Title: Metabolites identified in goat skeletal muscle by negative-mode LC-MS

Intercostal, biceps femoris and longissimus dorsi muscles were taken from Liaoning cashmere goats, a breed kept for both cashmere and meat, at 6, 12 and 18 months of age. Small molecules were extracted in cold aqueous methanol and identified by reversed-phase liquid chromatography with high-resolution tandem mass spectrometry in negative ion mode. Annotations were made by matching accurate mass and fragment spectra against public and in-house libraries. The list combines identifications from all three muscles and ages and gives no amounts.

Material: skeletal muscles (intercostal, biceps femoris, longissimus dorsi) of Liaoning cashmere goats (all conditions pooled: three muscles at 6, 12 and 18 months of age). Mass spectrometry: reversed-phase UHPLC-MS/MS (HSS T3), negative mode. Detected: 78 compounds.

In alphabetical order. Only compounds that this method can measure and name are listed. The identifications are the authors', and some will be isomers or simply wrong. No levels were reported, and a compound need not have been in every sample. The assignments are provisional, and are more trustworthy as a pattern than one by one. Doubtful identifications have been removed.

13-HODE; 2-Hydroxy-3-methylbutyric acid; 4-Hydroxyphenyllactic acid; Aconitic acid; ADP; ADP-ribose; Ala-Ile; Ala-Val; Allantoin; AMP; Anserine; Asp-Glu; Asp-Leu; Asp-Phe; Balenine; Carnosine; Citric acid; CMP.
Deoxycytidine; Deoxyguanosine; FAD; FMN; Fructose 6-phosphate; gamma-Glu-Gln; gamma-Glu-Gly; gamma-Glu-Leu; gamma-Glu-Val; Glu-Ala; Gluconic acid; Glucose 1,6-bisphosphate; Gly-Hyp; Glycerol 3-phosphate; Glycerophosphoinositol; GMP; Guanosine; Hexadecanedioic acid.
IMP; Inosine; Isocitric acid; Leu-Leu; LPC 16:0; LPE 18:0; LPE 18:1; LPE 18:2; Malic acid; Met-Phe; N-Acetylaspartic acid; N-Acetylaspartylglutamic acid; N-Acetylcarnosine; N-Acetylglucosamine 6-phosphate; NAD+; p-Cresol sulfate; Pantothenic acid; PC 16:0_18:2.
PC P-16:0_18:1; Phenylalanine; Phosphoenolpyruvic acid; Pseudouridine; S-Adenosylhomocysteine; S-Lactoylglutathione; Ser-Leu; SM 18:0;O2/16:1; Succinic acid; Succinyladenosine; Taurine; Thr-Leu; Threonine; Tyrosine; UDP; UDP-galactose; UDP-N-acetylglucosamine; UMP.
Uric acid; Uridine; Urocanic acid; Val-Leu; Val-Phe; Xanthine.

Three histidine-containing dipeptides typical of skeletal muscle were detected: carnosine, anserine and balenine, along with N-acetylcarnosine. Energy-metabolism intermediates also appear, including citric acid cycle acids, glycolytic phosphates, and purine nucleotides and their breakdown products (IMP, inosine, xanthine, uric acid), some of which can accumulate after slaughter. Many short dipeptides are present and likely reflect protein turnover or post-mortem proteolysis.